# LPC 18:3 (entries 1 to 170 of 341)

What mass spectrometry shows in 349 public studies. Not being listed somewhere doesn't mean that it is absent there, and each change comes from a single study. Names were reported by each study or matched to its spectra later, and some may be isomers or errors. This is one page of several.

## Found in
- blood serum (Mus musculus) | 35 studies
- blood serum (Homo sapiens) | 31 studies
- blood plasma (Homo sapiens) | 30 studies
- liver (Mus musculus) | 20 studies
- blood serum (Rattus norvegicus) | 12 studies
- feces (Mus musculus) | 11 studies
- blood plasma (Mus musculus) | 10 studies
- leaf (Arabidopsis thaliana) | 6 studies
- blood plasma (Bos taurus) | 4 studies
- blood serum (Bos taurus) | 4 studies
- cecal contents (Mus musculus) | 4 studies
- leaf (Arabidopsis thaliana with Pseudomonas syringae) | 3 studies
- rumen fluid (Bos taurus) | 3 studies
- colon contents (Mus musculus) | 3 studies
- colon (Mus musculus) | 3 studies
- heart (Mus musculus) | 3 studies
- blood plasma (Rattus norvegicus) | 3 studies
- blood serum (Sus scrofa) | 3 studies
- blood plasma (Sus scrofa) | 3 studies
- shoot (Arabidopsis thaliana) | 2 studies
- leaf (Camellia sinensis) | 2 studies
- cultured cells (Candida albicans) | 2 studies
- rumen fluid (Capra hircus) | 2 studies
- blood serum (Capra hircus) | 2 studies
- cultured cells (Chlorella sp.) | 2 studies
- seed (Glycine max) | 2 studies
- blood (Homo sapiens) | 2 studies
- skeletal muscle (Homo sapiens) | 2 studies
- root (Medicago sativa) | 2 studies
- blood plasma (Ovis aries) | 2 studies
- blood serum (Ovis aries) | 2 studies
- liver (Rattus norvegicus) | 2 studies
- leaf (Solanum tuberosum) | 2 studies
- leaf (Zea mays) | 2 studies
- intestinal contents (Acrossocheilus fasciatus) | 1 study
- salivary gland (Aedes aegypti) | 1 study
- hindgut (Apis mellifera) | 1 study
- abdomen (Apis mellifera) | 1 study
- hemolymph (Apis mellifera) | 1 study
- liver (Aquarana catesbeiana) | 1 study
- root (Arabidopsis thaliana) | 1 study
- seed (Arabidopsis thaliana) | 1 study
- leaf (Arabidopsis thaliana with Botrytis cinerea) | 1 study
- whole plant (Arabidopsis thaliana) | 1 study
- rosette (Arabidopsis thaliana) | 1 study
- leaf (Arachis hypogaea) | 1 study
- leaf (Arrhenatherum elatius) | 1 study
- leaf (Avena sativa) | 1 study
- grain (Avena sativa) | 1 study
- wing (Bombyx mori) | 1 study
- whole organism (Bombyx mori) | 1 study
- whole larva (Bombyx mori) | 1 study
- liver (Bos grunniens) | 1 study
- jejunum (Bos grunniens) | 1 study
- jejunum (Bos grunniens with Escherichia coli) | 1 study
- jejunum (Bos grunniens with Escherichia coli with Pediococcus pentosaceus) | 1 study
- rectal contents (Bos taurus) | 1 study
- jejunal contents (Bos taurus) | 1 study
- feces (Bos taurus) | 1 study
- leaf (Brassica rapa) | 1 study
- root (Brassica rapa) | 1 study
- leaf (Bromus erectus) | 1 study
- fine root (Bromus erectus) | 1 study
- young adult (Caenorhabditis elegans) | 1 study
- leaf (Camellia lanceoleosa) | 1 study
- root (Camellia lanceoleosa) | 1 study
- stem (Camellia lanceoleosa) | 1 study
- flower (Camellia lanceoleosa) | 1 study
- seed coat (Camellia lanceoleosa) | 1 study
- seed kernel (Camellia lanceoleosa) | 1 study
- tea infusion (Camellia sinensis) | 1 study
- blood serum (Canis lupus familiaris) | 1 study
- liver (Canis lupus familiaris) | 1 study
- inflorescence (Cannabis sativa) | 1 study
- blood plasma (Capra hircus) | 1 study
- liver (Capra hircus) | 1 study
- uterus (Capra hircus) | 1 study
- pericarp (Capsicum annuum) | 1 study
- seed (Capsicum annuum) | 1 study
- placenta (Capsicum annuum) | 1 study
- calyx (Capsicum annuum) | 1 study
- fruit stalk (Capsicum annuum) | 1 study
- shoot apical meristem (Carica papaya) | 1 study
- seed (Chenopodium album) | 1 study
- seed (Chenopodium formosanum) | 1 study
- seed (Chenopodium quinoa) | 1 study
- leaf (Chimonobambusa quadrangularis) | 1 study
- cultured cells (Chlorella) | 1 study
- cultured cells (Chromochloris zofingiensis) | 1 study
- fruit pith (Citrus reticulata) | 1 study
- pistil (Clematis) | 1 study
- root (Cucurbita pepo) | 1 study
- intestinal contents (Cyprinus carpio) | 1 study
- mycelium (Cytospora chrysosperma) | 1 study
- xylem (Dalbergia odorifera) | 1 study
- mycelium (Diaporthe nobilis with Bacillus velezensis) | 1 study
- tuber (Dioscorea polystachya) | 1 study
- head (Drosophila melanogaster) | 1 study
- whole body (Drosophila melanogaster) | 1 study
- leaf (Epimedium brevicornu) | 1 study
- leaf (Epimedium brevicornu with Aspergillus cristatus) | 1 study
- epidermis (Epinephelus fuscoguttatus x Epinephelus lanceolatus) | 1 study
- floral nectar (Eriobotrya japonica) | 1 study
- honey (Eriobotrya japonica) | 1 study
- hepatopancreas (Eriocheir sinensis) | 1 study
- cultured cells (Euglena gracilis) | 1 study
- blood serum (Felis catus) | 1 study
- leaf (Festuca rubra) | 1 study
- fine root (Festuca rubra) | 1 study
- root (Fragaria x ananassa) | 1 study
- fruit (Fragaria x ananassa) | 1 study
- fruit (Fragaria × ananassa) | 1 study
- leaf (Galium mollugo) | 1 study
- cecal contents (Gallus gallus) | 1 study
- jejunal contents (Gallus gallus) | 1 study
- tuber (Gastrodia elata with Heyndrickxia coagulans) | 1 study
- leaf (Geranium pratense) | 1 study
- leaf (Ginkgo biloba) | 1 study
- root (Glycine max) | 1 study
- Huh7 cells (Homo sapiens) | 1 study
- myometrium (Homo sapiens) | 1 study
- colorectal tumor (Homo sapiens) | 1 study
- aortic valve (Homo sapiens) | 1 study
- feces (Homo sapiens) | 1 study
- heart left ventricle (Homo sapiens) | 1 study
- pancreatic islets (Homo sapiens) | 1 study
- liver (Homo sapiens) | 1 study
- esophageal squamous cell carcinoma cells (Homo sapiens) | 1 study
- leaf (Knautia arvensis) | 1 study
- fine root (Knautia arvensis) | 1 study
- leaf (Lathyrus pratensis) | 1 study
- fine root (Lathyrus pratensis) | 1 study
- shoot (Lavandula angustifolia) | 1 study
- leaf (Lotus corniculatus) | 1 study
- fine root (Lotus corniculatus) | 1 study
- bud (Lycium barbarum) | 1 study
- colon (Macaca fascicularis) | 1 study
- hepatopancreas (Macrobrachium rosenbergii) | 1 study
- flower bud (Malus domestica) | 1 study
- leaf (Medicago sativa) | 1 study
- leaf (Medicago x varia) | 1 study
- fine root (Medicago x varia) | 1 study
- intestinal contents (Micropterus salmoides) | 1 study
- root (Monochasma savatieri) | 1 study
- blood serum (Moschus berezovskii) | 1 study
- duodenal contents (Mus musculus) | 1 study
- jejunal contents (Mus musculus) | 1 study
- ileal contents (Mus musculus) | 1 study
- femur (Mus musculus) | 1 study
- gastrocnemius muscle (Mus musculus) | 1 study
- heart left ventricle (Mus musculus) | 1 study
- hepatocellular carcinoma (Mus musculus) | 1 study
- jejunum (Mus musculus) | 1 study
- intestinal contents (Mus musculus) | 1 study
- skin wound (Mus musculus) | 1 study
- feces (Mus musculus with Limosilactobacillus fermentum) | 1 study
- skin (Mus musculus) | 1 study
- intestine (Mus musculus) | 1 study
- milk (Mus musculus) | 1 study
- colorectal tumor (Mus musculus) | 1 study
- colonic contents (Mus musculus) | 1 study
- gut contents (Mus musculus) | 1 study
- epididymal white adipose tissue (Mus musculus) | 1 study
- skeletal muscle (Mus musculus) | 1 study
- visceral white adipose tissue (Mus musculus) | 1 study
- brown adipose tissue (Mus musculus) | 1 study
- ovary (Mytilus edulis) | 1 study
- testis (Mytilus edulis) | 1 study
- leaf (Nicotiana benthamiana) | 1 study
- leaf (Nicotiana tabacum with Bacillus velezensis) | 1 study